Metabolites released by mouse mammary glands after oncogene-driven tumor regression compared with wild-type glands

In this mouse model, a doxycycline diet switches on MYC and Neu (HER2) oncogenes in the mammary epithelium and drives breast tumors. Removing doxycycline silences the oncogenes, and the tumors regress to a non-palpable state that leaves treatment-resistant residual cells behind, a model of minimal residual disease. Glands were harvested 9 weeks after withdrawal, together with glands from non-inducible wild-type siblings on the same diet. Both were cultured for 8 hours, and the medium was analysed by targeted GC-MS.

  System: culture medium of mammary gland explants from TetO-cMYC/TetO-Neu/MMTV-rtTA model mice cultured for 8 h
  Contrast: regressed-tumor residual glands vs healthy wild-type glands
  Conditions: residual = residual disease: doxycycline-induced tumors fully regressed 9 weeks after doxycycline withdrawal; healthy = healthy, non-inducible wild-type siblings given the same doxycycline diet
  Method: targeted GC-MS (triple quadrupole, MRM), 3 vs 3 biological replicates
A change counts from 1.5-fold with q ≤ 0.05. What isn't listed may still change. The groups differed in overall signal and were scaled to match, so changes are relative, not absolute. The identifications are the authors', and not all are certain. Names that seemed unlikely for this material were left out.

Of 37 compounds tested, 9 were higher and 1 lower in “residual” than in “healthy”.

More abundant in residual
{"compound": "Taurine", "fold": "6x", "same direction in": "3/3"}
{"compound": "Hydroxyproline", "fold": "5.9x", "same direction in": "3/3"}
{"compound": "Aspartic acid", "fold": "4.8x", "same direction in": "3/3"}
{"compound": "Asparagine", "fold": "4.6x", "same direction in": "3/3"}
{"compound": "Glutamic acid", "fold": "4.4x", "same direction in": "3/3"}
{"compound": "Uracil", "fold": "2.3x", "same direction in": "3/3"}
{"compound": "Urea", "fold": "2.2x", "same direction in": "3/3"}
{"compound": "Putrescine", "fold": "2x", "same direction in": "3/3"}
{"compound": "Proline", "fold": "1.8x", "same direction in": "3/3"}

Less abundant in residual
{"molecule": "Pyruvic acid", "fold": "2.3x", "same direction in": "3/3"}

Medium from glands that had carried regressed tumors held more taurine, hydroxyproline, aspartic acid, asparagine and glutamic acid, and less pyruvic acid. Hydroxyproline derives mostly from collagen, so part of the difference may reflect stromal remodeling in glands that once held large tumors, not only the residual epithelial cells. The comparison is between whole glands of different composition and genotype, so cell-type shifts can contribute to the changes.